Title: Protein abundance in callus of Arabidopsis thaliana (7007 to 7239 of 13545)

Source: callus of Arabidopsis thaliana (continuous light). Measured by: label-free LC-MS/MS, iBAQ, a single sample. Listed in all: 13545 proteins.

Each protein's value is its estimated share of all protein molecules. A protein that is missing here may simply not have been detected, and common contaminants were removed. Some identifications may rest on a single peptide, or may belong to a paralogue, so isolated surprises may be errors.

7007. At3g13440 Methyltransferase small domain-containing protein | 6.6 ppm
7008. MED10B Mediator of RNA polymerase II transcription subunit 10b | 6.6 ppm
7009. At3g19470 F-box protein At3g19470 | 6.6 ppm
7010. TIP4-1 Aquaporin TIP4-1 | 6.6 ppm
7011. RLK7 Receptor-like protein kinase 7 | 6.6 ppm
7012. RKF3 Probable LRR receptor-like serine/threonine-protein kinase RKF3 | 6.6 ppm
7013. AT5G53440 | 6.6 ppm
7014. FBP1 Folate-binding protein 1 | 6.6 ppm
7015. FTSH9 ATP-dependent zinc metalloprotease FTSH 9, chloroplastic | 6.5 ppm
7016. PRMT16 Protein arginine N-methyltransferase 1.6 | 6.5 ppm
7017. At2g28540 RNA binding (RRM/RBD/RNP motifs) family protein | 6.5 ppm
7018. TOP6B DNA topoisomerase 6 subunit B | 6.5 ppm
7019. AT3G57220 | 6.5 ppm
7020. CKL5 Casein kinase 1-like protein 5 | 6.5 ppm
7021. MRF2 MA3 DOMAIN-CONTAINING TRANSLATION REGULATORY FACTOR 2 | 6.5 ppm
7022. At2g43540 At2g43540 | 6.5 ppm
7023. PAIPP2 Protein PARALOG OF AIPP2 | 6.5 ppm
7024. BHLH7 Transcription factor bHLH7 | 6.5 ppm
7025. At5g41850 KANL3/Tex30 alpha/beta hydrolase-like domain-containing protein | 6.5 ppm
7026. At1g48510 Surfeit locus protein 1-like | 6.5 ppm
7027. At1g02270 Uncharacterized calcium-binding protein At1g02270 | 6.5 ppm
7028. BLH1 BEL1-like homeodomain protein 1 | 6.5 ppm
7029. At5g25280 (thale cress) hypothetical protein | 6.5 ppm
7030. At4g12300 Cytochrome P450 | 6.5 ppm
7031. At5g13260 Coiled-coil domain-containing protein SCD2 | 6.5 ppm
7032. OFUT29 O-fucosyltransferase 29 | 6.5 ppm
7033. At5g03900 Uncharacterized protein At5g03900, chloroplastic | 6.5 ppm
7034. At1g73200 SMP-LTD domain-containing protein | 6.5 ppm
7035. FOX5 Berberine bridge enzyme-like 7 | 6.5 ppm
7036. SEC5B Exocyst complex component SEC5B | 6.5 ppm
7037. At5g62950 DNA-directed RNA polymerase III subunit RPC9 | 6.5 ppm
7038. CM1 Chorismate mutase 1, chloroplastic | 6.5 ppm
7039. HDA9 Histone deacetylase 9 | 6.5 ppm
7040. SCPL16 Serine carboxypeptidase-like 16 | 6.5 ppm
7041. PS2 Inorganic pyrophosphatase 1 | 6.5 ppm
7042. At1g70620 Cyclin-like protein | 6.5 ppm
7043. At4g38480 Transducin/WD40 repeat-like superfamily protein | 6.5 ppm
7044. AUG2 AUGMIN subunit 2 | 6.5 ppm
7045. ELF5A-1 Eukaryotic translation initiation factor 5A-1 | 6.5 ppm
7046. POLD4 | 6.5 ppm
7047. At3g56880 (thale cress) hypothetical protein | 6.5 ppm
7048. SDE3 Probable RNA helicase SDE3 | 6.5 ppm
7049. AHP5 Histidine-containing phosphotransfer protein 5 | 6.5 ppm
7050. ATG5 Autophagy protein 5 | 6.5 ppm
7051. PER62 Peroxidase 62 | 6.4 ppm
7052. MED12 Mediator of RNA polymerase II transcription subunit 12 | 6.4 ppm
7053. ATG4B Cysteine protease ATG4b | 6.4 ppm
7054. ATG8D Autophagy-related protein 8d | 6.4 ppm
7055. AT5G53150 | 6.4 ppm
7056. BHLH128 Transcription factor bHLH128 | 6.4 ppm
7057. At3g25120 At2g45250 | 6.4 ppm
7058. At1g24300 GYF domain-containing protein | 6.4 ppm
7059. SFP1 Sugar transporter ERD6-like 17 | 6.4 ppm
7060. AT2G46890 Oxidoreductase | 6.4 ppm
7061. At1g33600 Leucine-rich repeat (LRR) family protein | 6.4 ppm
7062. UBP8 Ubiquitin carboxyl-terminal hydrolase 8 | 6.4 ppm
7063. At4g10430 TMPIT-like protein | 6.4 ppm
7064. At4g04670 tRNA wybutosine-synthesizing protein 2/3/4 | 6.4 ppm
7065. QSOX1 Sulfhydryl oxidase 1 | 6.4 ppm
7066. CRK17 Cysteine-rich receptor-like protein kinase 17 | 6.4 ppm
7067. At3g19200 Uncharacterized protein | 6.4 ppm
7068. OFUT35 O-fucosyltransferase 35 | 6.4 ppm
7069. FRS4 Protein FAR1-RELATED SEQUENCE 4 | 6.4 ppm
7070. At1g21200 F16F4.11 protein | 6.4 ppm
7071. At4g28990 (thale cress) hypothetical protein | 6.4 ppm
7072. At2g42240 RRM domain-containing protein | 6.4 ppm
7073. PHOT1 Phototropin-1 | 6.4 ppm
7074. CNGC6 Probable cyclic nucleotide-gated ion channel 6 | 6.4 ppm
7075. DGK1 Diacylglycerol kinase 1 | 6.4 ppm
7076. GFS12 Protein GFS12 | 6.4 ppm
7077. SLD5 DNA replication complex GINS protein SLD5 | 6.4 ppm
7078. At1g58060 DExH-box ATP-dependent RNA helicase DExH7, chloroplastic | 6.4 ppm
7079. DMT1 DNA (cytosine-5)-methyltransferase 1 | 6.4 ppm
7080. At2g25730 Zinc finger FYVE domain protein | 6.4 ppm
7081. PBL5 Probable serine/threonine-protein kinase PBL5 | 6.4 ppm
7082. RPL27 Large ribosomal subunit protein bL27c | 6.4 ppm
7083. At3g55600 At3g55600 | 6.4 ppm
7084. ATG8G Autophagy-related protein 8g | 6.4 ppm
7085. At2g28310 Trimethylguanosine synthase (DUF707) | 6.4 ppm
7086. At5g04060 Probable methyltransferase PMT7 | 6.4 ppm
7087. At5g18920 CHCH domain-containing protein | 6.4 ppm
7088. At5g64090 Hyccin | 6.4 ppm
7089. At4g19185 WAT1-related protein At4g19185 | 6.4 ppm
7090. PUB14 U-box domain-containing protein 14 | 6.4 ppm
7091. ELF4 Protein EARLY FLOWERING 4 | 6.4 ppm
7092. At3g54350 (thale cress) hypothetical protein | 6.3 ppm
7093. DET2 Steroid 5-alpha-reductase DET2 | 6.3 ppm
7094. FH14 Formin-like protein 14 | 6.3 ppm
7095. TPR4 | 6.3 ppm
7096. CYP72A15 Cytochrome P450 72A15 | 6.3 ppm
7097. At5g04440 (thale cress) hypothetical protein | 6.3 ppm
7098. At4g36440 G-protein coupled receptor | 6.3 ppm
7099. LWD2 WD repeat-containing protein LWD2 | 6.3 ppm
7100. ABCB29 ABC transporter B family member 29, chloroplastic | 6.3 ppm
7101. MAX2 F-box protein MAX2 | 6.3 ppm
7102. GINS2 DNA replication complex GINS protein PSF2 | 6.3 ppm
7103. GUX3 Putative UDP-glucuronate:xylan alpha-glucuronosyltransferase 3 | 6.3 ppm
7104. MED26C Probable mediator of RNA polymerase II transcription subunit 26c | 6.3 ppm
7105. PDPK2 3-phosphoinositide-dependent protein kinase 2 | 6.3 ppm
7106. EXPA7 Expansin-A7 | 6.3 ppm
7107. TTM2 Inorganic pyrophosphatase TTM2 | 6.3 ppm
7108. At1g36980 (thale cress) hypothetical protein | 6.3 ppm
7109. BTS Zinc finger protein BRUTUS | 6.3 ppm
7110. At3g58640 non-specific serine/threonine protein kinase | 6.3 ppm
7111. EMB2247 Valine--tRNA ligase, chloroplastic/mitochondrial 2 | 6.3 ppm
7112. ADK Adenylate kinase 1, chloroplastic | 6.3 ppm
7113. CYP71B23 Cytochrome P450 71B23 | 6.3 ppm
7114. SPA2 Protein SPA1-RELATED 2 | 6.3 ppm
7115. MSRB1 Peptide methionine sulfoxide reductase B1, chloroplastic | 6.3 ppm
7116. KIN5C Kinesin-like protein KIN-5C | 6.3 ppm
7117. At4g10110 At4g10100 | 6.3 ppm
7118. At3g08020 PHD finger family protein | 6.3 ppm
7119. At1g04200 Dymeclin | 6.3 ppm
7120. SGR2 Phospholipase SGR2 | 6.3 ppm
7121. At1g05785 Got1/Sft2-like vescicle transport protein family | 6.3 ppm
7122. At1g35660 Erythroid differentiation factor-like protein | 6.3 ppm
7123. At1g17520 Telomere repeat-binding factor 4 | 6.3 ppm
7124. MED6 Mediator of RNA polymerase II transcription subunit 6 | 6.3 ppm
7125. PDLP6 Plasmodesmata-located protein 6 | 6.3 ppm
7126. MGP4 UDP-D-xylose:L-fucose alpha-1,3-D-xylosyltransferase MGP4 | 6.2 ppm
7127. At5g37990 Probable S-adenosylmethionine-dependent methyltransferase At5g37990 | 6.2 ppm
7128. At5g25520 SPOC domain / Transcription elongation factor S-II protein | 6.2 ppm
7129. MOC1 Holliday junction resolvase MOC1, chloroplastic | 6.2 ppm
7130. At1g16270 Putative Ser/Thr protein kinase | 6.2 ppm
7131. AGO5 Protein argonaute 5 | 6.2 ppm
7132. At2g17705 MsrB domain-containing protein | 6.2 ppm
7133. At4g24760 Alpha/beta-Hydrolases superfamily protein | 6.2 ppm
7134. WIT2 WPP domain-interacting tail-anchored protein 2 | 6.2 ppm
7135. AT1G24560 | 6.2 ppm
7136. At5g05180 Myosin heavy chain, striated protein | 6.2 ppm
7137. AT4G36090 | 6.2 ppm
7138. NFYC2 Nuclear transcription factor Y subunit C-2 | 6.2 ppm
7139. At3g19920 BTB/POZ domain protein | 6.2 ppm
7140. At2g48090 Uncharacterized protein | 6.2 ppm
7141. FRS5 Protein FAR1-RELATED SEQUENCE 5 | 6.2 ppm
7142. BAGP1 BAG-associated GRAM protein 1 | 6.2 ppm
7143. MAIL1 Protein MAIN-LIKE 1 | 6.2 ppm
7144. At3g60480 StAR lipid transfer-like protein | 6.2 ppm
7145. At1g67410 Exostosin family protein | 6.2 ppm
7146. HCS1 Biotin--protein ligase 1, chloroplastic | 6.2 ppm
7147. At5g19960 Glycine-rich RNA-binding protein, putative | 6.2 ppm
7148. NOL Chlorophyll(ide) b reductase NOL, chloroplastic | 6.2 ppm
7149. AT5G64950 | 6.2 ppm
7150. At3g48470 Uncharacterized protein | 6.2 ppm
7151. At1g03250 R3H domain protein | 6.2 ppm
7152. PEX6 Peroxisomal ATPase PEX6 | 6.2 ppm
7153. MBF1A Multiprotein-bridging factor 1a | 6.2 ppm
7154. MURE UDP-N-acetylmuramoyl-L-alanyl-D-glutamate--2,6-diaminopimelate ligase MurE homolog, chloroplastic | 6.2 ppm
7155. SAC3B SAC3 family protein B | 6.2 ppm
7156. KCS8 3-ketoacyl-CoA synthase 8 | 6.2 ppm
7157. At4g30490 AFG1-like ATPase family protein | 6.2 ppm
7158. PCMP-H14 Putative pentatricopeptide repeat-containing protein At5g40405 | 6.2 ppm
7159. CXE4 Probable carboxylesterase 4, mitochondrial | 6.2 ppm
7160. SPX2 SPX domain-containing protein 2 | 6.2 ppm
7161. At3g05480 RAD9 | 6.2 ppm
7162. ENP1 Bystin | 6.2 ppm
7163. IPT9 tRNA dimethylallyltransferase 9 | 6.2 ppm
7164. PBS1 Serine/threonine-protein kinase PBS1 | 6.2 ppm
7165. At5g63260 Zinc finger CCCH domain-containing protein 67 | 6.1 ppm
7166. At3g09490 Uncharacterized protein | 6.1 ppm
7167. At5g05710 PH domain-containing protein | 6.1 ppm
7168. FIGL1 ATPase family AAA domain-containing protein FIGL1 | 6.1 ppm
7169. ANTR4 Probable anion transporter 4, chloroplastic | 6.1 ppm
7170. At4g14600 Bet1-like protein At4g14600 | 6.1 ppm
7171. At1g50140 P-loop containing nucleoside triphosphate hydrolases superfamily protein | 6.1 ppm
7172. At4g31570 Nucleoporin | 6.1 ppm
7173. At2g43630 Nucleusenvelope protein | 6.1 ppm
7174. UBC6 Ubiquitin-conjugating enzyme E2 6 | 6.1 ppm
7175. At1g01930 Uncharacterized protein At1g01930 | 6.1 ppm
7176. At1g61960 Mitochondrial transcription termination factor family protein | 6.1 ppm
7177. At1g55040 Uncharacterized protein At1g55040 | 6.1 ppm
7178. At1g03530 H/ACA ribonucleoprotein complex non-core subunit NAF1 | 6.1 ppm
7179. At5g01230 Putative tRNA (cytidine(32)/guanosine(34)-2'-O)-methyltransferase | 6.1 ppm
7180. At1g67750 Probable pectate lyase 5 | 6.1 ppm
7181. At1g62210 (thale cress) hypothetical protein | 6.1 ppm
7182. WRKY6 WRKY transcription factor 6 | 6.1 ppm
7183. At4g20325 Ribonuclease H2 subunit B | 6.1 ppm
7184. UBC32 Ubiquitin-conjugating enzyme E2 32 | 6.1 ppm
7185. ycf2-A Protein Ycf2 | 6.1 ppm
7186. TSO2 Ribonucleoside-diphosphate reductase small chain C | 6.1 ppm
7187. B1L Protein BYPASS1-LIKE | 6.1 ppm
7188. RTNLB6 Reticulon-like protein B6 | 6.1 ppm
7189. At5g18440 Uncharacterized protein | 6.1 ppm
7190. CAMTA4 Calmodulin-binding transcription activator 4 | 6.1 ppm
7191. BAC1 Mitochondrial arginine transporter BAC1 | 6.1 ppm
7192. FTRA1 Ferredoxin-thioredoxin reductase subunit A1, chloroplastic | 6.1 ppm
7193. At4g15545 Uncharacterized protein At4g15545 | 6.1 ppm
7194. FAO3 Long-chain-alcohol oxidase FAO3 | 6.1 ppm
7195. At2g13440 Glucose-inhibited division family A protein | 6.1 ppm
7196. CESA6 Cellulose synthase A catalytic subunit 6 [UDP-forming] | 6.1 ppm
7197. At2g35330 Uncharacterized protein At2g35330 | 6.1 ppm
7198. ATP1 Probable pterin-4-alpha-carbinolamine dehydratase, chloroplastic | 6.1 ppm
7199. PBL16 Probable serine/threonine-protein kinase PBL16 | 6.1 ppm
7200. APC2 Calcium-dependent mitochondrial ATP-magnesium/phosphate carrier protein 2 | 6 ppm
7201. At5g08500 Transmembrane CLPTM1 family protein | 6 ppm
7202. At1g13830 Carbohydrate-binding X8 domain superfamily protein | 6 ppm
7203. At3g58630 Sequence-specific DNA binding transcription factor | 6 ppm
7204. BSD2 Protein BUNDLE SHEATH DEFECTIVE 2, chloroplastic | 6 ppm
7205. TAF14B Transcription initiation factor TFIID subunit 14b | 6 ppm
7206. At5g53420 CCT domain-containing protein | 6 ppm
7207. ARF19 Auxin response factor 19 | 6 ppm
7208. ATJ16 Chaperone protein dnaJ 16 | 6 ppm
7209. At3g01380 GPI ethanolamine phosphate transferase 1 | 6 ppm
7210. At2g25100 Ribonuclease H2 subunit A | 6 ppm
7211. At1g71070 At1g71070/F23N20_6 | 6 ppm
7212. ZFP6 Zinc finger protein 6 | 6 ppm
7213. MLS Malate synthase | 6 ppm
7214. RRP45A Exosome complex component RRP45A | 6 ppm
7215. At5g04550 (thale cress) hypothetical protein | 6 ppm
7216. AAO3 Abscisic-aldehyde oxidase | 6 ppm
7217. AT2G19440 | 6 ppm
7218. LBD4 LOB domain-containing protein 4 | 6 ppm
7219. PCMP-H75 Pentatricopeptide repeat-containing protein At2g25580 | 6 ppm
7220. At5g38940 Germin-like protein subfamily 1 member 11 | 6 ppm
7221. KIN14E Kinesin-like protein KIN-14E | 6 ppm
7222. SCL13 Scarecrow-like protein 13 | 6 ppm
7223. NMNAT Nicotinamide/nicotinic acid mononucleotide adenylyltransferase | 6 ppm
7224. At3g51100 Altered inheritance of mitochondria protein | 6 ppm
7225. At3g09570 Lung seven transmembrane receptor family protein | 6 ppm
7226. At4g28000 P-loop containing nucleoside triphosphate hydrolases superfamily protein | 6 ppm
7227. At3g05675 BTB/POZ domain-containing protein At3g05675 | 6 ppm
7228. At5g61530 Uncharacterized Rho GTPase-activating protein At5g61530 | 6 ppm
7229. BET12 Bet1-like SNARE 1-2 | 6 ppm
7230. At5g57170 L-dopachrome isomerase | 6 ppm
7231. At5g49100 Vitellogenin-like protein | 6 ppm
7232. At3g27340 Myb domain protein | 6 ppm
7233. BZIP68 bZIP transcription factor 68 | 6 ppm
7234. SNL5 Paired amphipathic helix protein Sin3-like 5 | 6 ppm
7235. At1g62150 Mitochondrial transcription termination factor family protein | 6 ppm
7236. ALA10 Phospholipid-transporting ATPase 10 | 6 ppm
7237. FLXL2 Protein FLX-like 2 | 5.9 ppm
7238. At2g34050 ATP synthase mitochondrial F1 complex assembly factor 1 | 5.9 ppm
7239. SNL4 Paired amphipathic helix protein Sin3-like 4 | 5.9 ppm